Metabolites in dehusked grain of unedited Hassawi red rice (Oryza sativa)

Hassawi is a red-grained rice landrace from Saudi Arabia that tolerates drought and salinity but flowers late and yields poorly. Dehusked grains of unedited plants were ground, freeze-dried and profiled by untargeted liquid chromatography–tandem mass spectrometry across several chromatographic modes. Because the red pericarp is kept, the grain includes bran layers as well as the starchy endosperm and embryo.

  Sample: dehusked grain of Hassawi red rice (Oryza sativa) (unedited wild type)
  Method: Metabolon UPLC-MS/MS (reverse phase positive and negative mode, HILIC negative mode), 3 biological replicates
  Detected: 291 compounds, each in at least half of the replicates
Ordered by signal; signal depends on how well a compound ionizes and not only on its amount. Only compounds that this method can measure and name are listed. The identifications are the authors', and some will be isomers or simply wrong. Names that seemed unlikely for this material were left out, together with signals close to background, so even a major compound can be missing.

Choline; Sucrose; LPC 16:0; Asparagine; Glutamic acid; LPC 18:2; Glycerophosphocholine; Malic acid; PC 16:0_18:1; Linoleic acid; PC 18:1_18:2 (tentative); Proline; 4-Guanidinobutanoic acid; Alanine; LPC 18:1; Oleic acid or Vaccenic acid; PC 18:1_18:1; PC 16:0_18:2; Betaine; Sphingadienine; DG 18:2_18:2 (tentative); PC 18:2_18:2; Citric acid.
Trigonelline; Tryptophan; Raffinose; Allantoin; Isoleucine; Phytosphingosine; Aspartic acid; DG 18:1_18:2; Adenosine; Arginine; Methionine; LPC 14:0; LPE 16:0; gamma-Tocotrienol; Methyl phosphate; Nicotinic acid; 13-HODE or 9-HODE; Succinic acid; Valine; PE 18:1_18:2 (tentative); Gluconic acid; LPE 18:2 (tentative); Adenine.
Ribonic acid; Mannitol or Sorbitol; N-Methylpipecolic acid; PE 16:0_18:2; Dehydrophytosphingosine (tentative); PI 16:0_18:2; PE 16:0_18:1; Galactonic acid; Sphinganine; LPC 18:0; PE 18:2_18:2 (tentative); PC 16:0_16:0; Phenylalanine; alpha-Tocopherol; Arabonic acid or Xylonic acid; Nicotinic acid riboside; Leucine; DG 16:0_18:2 (tentative); Cer 18:0;O3/16:0; Glucose; Pantothenic acid; Serine; MGDG 18:2_18:2 (tentative).
PE 18:1_18:1; MG 16:0; FA 18:3; Malonic acid; alpha-Tocotrienol; LPC 18:2 (tentative); Threonine; Threonic acid; Erythronic acid (tentative); PC 18:0_18:1; Lysine; Imidazoleacetic acid; 3-Hydroxy-3-methylglutaric acid; Tyrosine; Aconitic acid; PI 16:0_18:1 (tentative); LPE 18:1; 2'-Deoxymugineic acid; PC 16:0_16:1 (tentative); myo-Inositol; Serotonin; beta-Sitosterol; Pyridoxine.
MGDG 16:0_18:2 (tentative); PA 16:0_18:2 (tentative); MGDG 18:2_18:3 (tentative); MGDG 18:3_18:3 (tentative); DGDG 16:0_18:2 (tentative); Mannonic acid (tentative); Salicylic acid; trans-4-Hydroxyproline; Fructose; PA 18:2_18:2 (tentative); Phosphate: seen in 2 of 3; Lyxonic acid; DG 18:2_18:3 (tentative); DGDG 18:2_18:2 (tentative); N-Acetylglutamic acid; Quinic acid; Pipecolic acid; Glycerophosphoethanolamine; 4-Pyridoxic acid; Pentonic acid (tentative); Nicotianamine; DG 18:1_18:1 (tentative); Glyceric acid.
Uridine; LPG 16:0 (tentative); PI 18:1_18:2 (tentative); gamma-Tocopherol or beta-Tocopherol; Arabitol or Xylitol; N-Methylproline; PG 16:0_18:2; Glutamine; Guanine; Pyroglutamic acid; Thiamine; MG 18:1; Glycine; LPC 14:0 (tentative); Pyridoxamine; 2-Pyrrolidinone; LPE 14:0; Fumaric acid; Glycerol; PC 14:0_16:0; Guanidoacetic acid; 9,10-DiHOME; PI 18:2_18:2 (tentative).
Methionine sulfoxide: seen in 2 of 3; beta-Alanine; PG 16:0_18:1; LPC 18:3 (tentative); Methylsuccinic acid; Protocatechuic acid; DGDG 18:2_18:3 (tentative); MG 18:2; Gulonic acid (tentative); PC 18:2_18:3 (tentative); Glutathione; 2-Hydroxyeicosanoic acid (tentative); N-Acetylglucosamine or N-Acetylgalactosamine: seen in 2 of 3; Phosphocholine; Campesterol; Catechin; Cytosine; N-Acetylalanine; Hypoxanthine; DGDG 18:3_18:3; N-Acetylserine; Digalactosylglycerol (tentative); Pyridoxal.
Histidine; Cytidine; Glycerophosphoglycerol; 2,3-Dihydroxy-2-methylbutanoic acid; PS 16:0_18:2; PC 16:0_18:0; PE 16:0_16:1 (tentative); Octadecenedioic acid; Methylmalonic acid; Orotic acid; PI 18:1_18:1; 12,13-DiHOME; 2-Hydroxypalmitic acid; 3-Hydroxyhexadecanoic acid; PE 18:0_18:1; DG 16:0_18:1 (tentative); Nicotinamide riboside; LPC 16:1 (tentative); N-Monomethylarginine; Oxalic acid; gamma-Glu-Cys; Trehalose; 4-Methyl-5-thiazoleethanol: seen in 2 of 3.
Ferulic acid; PE 16:0_16:0 (tentative); LPE 18:0; DG 16:0_18:3 (tentative); Sulfate (tentative); Taxifolin; N6,N6,N6-Trimethyllysine; Citrulline; Glycerophosphoinositol (tentative); 3-Hydroxymyristic acid; Maleic acid; N-Acetylproline: seen in 2 of 3; 2-Methylcitric acid or Homocitric acid; PE 18:2_18:3 (tentative); LPG 18:2 (tentative); 2,6-Dihydroxybenzoic acid; Palmitoylethanolamide; Carnitine; PC 18:1_20:1 (tentative); Stachyose; PG 18:1_18:2 (tentative); MGMG 18:3 (tentative); Indole-3-carboxaldehyde.
Methyl glucopyranoside; Oleoyl ethanolamide; LPC 16:0 (tentative); 2-Hydroxybehenic acid; LPI 18:2 (tentative); Isovitexin; N5-Acetylornithine: seen in 2 of 3; N-Acetylasparagine; 7-Methylguanine; 4-Hydroxycinnamic acid; gamma-Glu-Ala; Allantoic acid; 4-Amino-5-hydroxymethyl-2-methylpyrimidine; DG 34:3 (tentative); Pheophytin a: seen in 2 of 3; Xanthine; DG 18:0_18:2 (tentative): seen in 2 of 3; Maltitol or Lactitol or Cellobiitol or Palatinitol; Glucuronic acid: seen in 2 of 3; Salicylate glucoside; Ornithine; Heme; Indole-3-acetic acid.
Carotene diol; Ribitol; PC 38:2 (tentative); Spermidine; 5'-Methylthioadenosine; DGDG 16:0_18:3; Guanosine; Naringenin; Imidazolelactic acid; Galactosylglycerol; 3-Hydroxyadipic acid: seen in 2 of 3; Deoxyadenosine; Benzoic acid; LPE 18:3 (tentative); Linoleoyl ethanolamide; Hexadecanedioic acid; Azelaic acid; LPI 16:0; Feruloylquinic acid; Agmatine; 2-Hydroxyglutaric acid: seen in 2 of 3; Caffeic acid; LPC 20:1 (tentative): seen in 2 of 3.
Cysteine; Inosine; Thymidine; Dihydrokaempferol; MGMG 18:2 (tentative); N-Acetylglutamine: seen in 2 of 3; LPS 18:2 (tentative); Glycerol 3-phosphate: seen in 2 of 3; 6-Oxopiperidine-2-carboxylic acid; Gentisic acid 5-glucoside; Vanillic acid; N-Acetylhistidine; 3-Methylglutaconic acid: seen in 2 of 3; Glutathione disulfide: seen in 2 of 3; 4-Hydroxybenzoic acid; LPA 18:1: seen in 2 of 3; Pheophorbide A: seen in 2 of 3; Fructoselysine; Cys-Gly; LPC 20:0: seen in 2 of 3; 4-Hydroxyphenyllactic acid; N6-Methyllysine; Tryptamine.
N-Acetylarginine: seen in 2 of 3; gamma-Glu-Val: seen in 2 of 3; N-Acetylputrescine; LPI 18:1: seen in 2 of 3; N-p-Coumaroylserotonin; Xanthosine; S-Adenosylhomocysteine; 5-Methyluridine; LPI 18:0: seen in 2 of 3; Hercynine (tentative): seen in 2 of 3; N-Acetylmethionine; Pseudouridine: seen in 2 of 3; N6-Acetyllysine; 3-Indoleglyoxylic acid: seen in 2 of 3; Coumaroylquinic acid: seen in 2 of 3.

The strongest signals come from choline, sucrose, lysophosphatidylcholines and phosphatidylcholines, and free amino acids such as asparagine, glutamate and proline, which is consistent with whole grain that includes bran and embryo. Vitamin E forms (gamma-tocotrienol, alpha-tocopherol) and plant sphingoid bases such as sphingadienine and phytosphingosine also rank among the upper entries.